# Small metabolites in urine of mid-lactation Holstein dairy cows (GC-TOF MS)

Urine was obtained by vulval stimulation before the morning feeding from mid-lactation Holstein cows on a standard dairy ration and frozen immediately. Derivatized polar metabolites were analysed by gas chromatography–time-of-flight mass spectrometry. Urine was one of four biofluids, alongside rumen fluid, serum and milk, sampled from the same animals.

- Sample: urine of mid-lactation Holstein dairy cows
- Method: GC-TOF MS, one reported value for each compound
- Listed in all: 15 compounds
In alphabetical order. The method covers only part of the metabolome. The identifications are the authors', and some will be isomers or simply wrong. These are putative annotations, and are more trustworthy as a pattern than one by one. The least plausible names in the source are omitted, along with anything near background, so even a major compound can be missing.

2-Hydroxybutyric acid; Alanine; Asparagine; Fumaric acid; Glucose; Glycerol; Glycine; Isoleucine; Lactic acid; Lactose; Malic acid; Methylmalonic acid; Oxalic acid; Phosphate; Pyroglutamic acid.

Oxalic acid and methylmalonic acid are among the organic acids detected, together with amino acids and intermediates of central carbon metabolism. Lactose also turns up, which can occur in urine of lactating cows. The list is not a full inventory of urinary metabolites.